Glycoursodeoxycholic acid

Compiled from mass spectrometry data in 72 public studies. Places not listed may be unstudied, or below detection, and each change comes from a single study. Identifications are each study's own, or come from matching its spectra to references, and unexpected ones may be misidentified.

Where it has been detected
• blood plasma (Homo sapiens) | 27 studies
• blood serum (Homo sapiens) | 15 studies
• feces (Homo sapiens) | 15 studies
• liver (Mus musculus) | 4 studies
• urine (Homo sapiens) | 3 studies
• umbilical cord blood (Homo sapiens) | 1 study
• meconium (Homo sapiens) | 1 study
• dried blood spot (Homo sapiens) | 1 study
• pancreas (Homo sapiens) | 1 study
• hepatocellular carcinoma (Mus musculus) | 1 study
• bile (Mus musculus) | 1 study
• feces (Rattus norvegicus) | 1 study
• liver (Rattus norvegicus) | 1 study
• blood serum (Sus scrofa) | 1 study
• jejunal contents (Sus scrofa) | 1 study
• blood plasma (Sus scrofa) | 1 study
• cecal content (Sus scrofa) | 1 study
• jejunal contents (Sus scrofa with Limosilactobacillus vaginalis) | 1 study

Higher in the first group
• constant light vs normal light, both on a Western diet [gallbladder bile of mice fed a Western diet]: 1.8x (n=3)
• transplant recipients without GVHD (day 90) vs healthy sibling donors [human EDTA blood plasma from adults in HLA-identical sibling stem cell transplant pairs]: 9.8x (n=30)
• transplant recipients at acute GVHD onset vs healthy sibling donors [human EDTA blood plasma from adults in HLA-identical sibling stem cell transplant pairs]: 5.1x (n=26)
• alcohol-induced ONFH stage III/IV vs healthy controls [blood plasma of adult humans]: 1.8x (n=13)
• 12 months vs 6 months, vaginally delivered non-allergic infants [feces of human infants at risk of allergy]: 3.7x (n=39)
• inflammatory bowel disease vs healthy controls [human feces]: 14x (n=43)
• oral L. vaginalis strain 244 vs PEDV infection alone [jejunal contents of neonatal piglets]: 47x (n=3)